PE 16:0_17:0

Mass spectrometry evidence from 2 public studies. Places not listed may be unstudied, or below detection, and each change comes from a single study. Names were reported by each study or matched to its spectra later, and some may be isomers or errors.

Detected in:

• colon contents (Mus musculus)	1 study
• colon contents (Mus musculus with Trichinella spiralis)	1 study

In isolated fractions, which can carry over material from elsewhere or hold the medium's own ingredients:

• flight muscle, mitochondria (Drosophila melanogaster)	1 study

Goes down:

• colon contents of male C57BL/6 mice; Trichinella spiralis infection (8 dpi) vs uninfected: 2.3x (n=6)
• mitochondria isolated from flight muscle of adult Drosophila melanogaster (5 days post-eclosion); muscle PSS overexpression vs driver control: 6.1x (n=3)